## Arterialized serum metabolites during a euglycemic insulin clamp versus the fasting state in non-alcoholic fatty liver disease

Adults with biopsy-confirmed non-alcoholic fatty liver disease were studied after an overnight fast, first during a saline infusion and then during a euglycemic hyperinsulinemic clamp. In the clamp, insulin is infused while glucose is infused at a variable rate to hold blood glucose at a fasting level, so the effects of raised insulin are seen without a change in glucose. Arterialized serum from the two phases of the same session was profiled by two-dimensional gas chromatography with time-of-flight mass spectrometry after trimethylsilyl derivatization.

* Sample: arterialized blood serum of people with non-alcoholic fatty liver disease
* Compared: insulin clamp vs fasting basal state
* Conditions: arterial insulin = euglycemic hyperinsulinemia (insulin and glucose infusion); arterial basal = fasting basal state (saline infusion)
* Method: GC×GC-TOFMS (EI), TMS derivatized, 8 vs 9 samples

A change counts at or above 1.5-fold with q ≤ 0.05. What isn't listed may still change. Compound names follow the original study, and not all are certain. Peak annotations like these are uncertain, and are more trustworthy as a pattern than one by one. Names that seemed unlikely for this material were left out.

Of 57 compounds tested, none was higher and 1 lower in “arterial insulin” than in “arterial basal”.

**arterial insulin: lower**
metabolite	factor
Ketoleucine (tentative)	1.5x

Ketoleucine, the 2-oxo acid formed when leucine is transaminated, is lower in arterialized serum during the insulin clamp. Its identification is tentative.